Small-molecule changes in human HepaRG liver cells after 24 h of 10 µM tebufenpyrad (negative ion mode)

Tebufenpyrad is a pesticide that inhibits mitochondrial complex I, the first enzyme of the respiratory chain, reducing ATP supply. Differentiated HepaRG cells, a human hepatic line with many liver functions, received 10 µM tebufenpyrad or the 0.1% DMSO solvent alone for 24 hours. Lysates were then analysed by reversed-phase liquid chromatography–mass spectrometry in negative ion mode.

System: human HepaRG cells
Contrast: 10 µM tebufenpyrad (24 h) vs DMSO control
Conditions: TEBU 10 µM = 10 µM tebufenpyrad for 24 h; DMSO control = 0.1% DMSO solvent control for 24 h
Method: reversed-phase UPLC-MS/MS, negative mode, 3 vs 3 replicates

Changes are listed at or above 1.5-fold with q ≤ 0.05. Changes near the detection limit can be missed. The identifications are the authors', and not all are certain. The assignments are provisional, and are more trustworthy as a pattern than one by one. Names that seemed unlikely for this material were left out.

Of 49 compounds compared, none was higher and 4 lower in “TEBU 10 µM” than in “DMSO control”.

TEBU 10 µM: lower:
7alpha-Hydroxy-3-oxo-4-cholestenoic acid: 17x, 3/3 agree, q=0.0002; LPG 18:1 (tentative): 3.5x, 3/3 agree, q=0.02; LPS 18:1: 2.8x, 3/3 agree, q=0.02; Glycochenodeoxycholic acid: 2.3x, 3/3 agree, q=0.04.

The clearest decrease is in 7alpha-hydroxy-3-oxo-4-cholestenoic acid, an intermediate of bile acid synthesis from cholesterol. Glycochenodeoxycholic acid is also lower, as are lysophosphatidylserine and lysophosphatidylglycerol 18:1.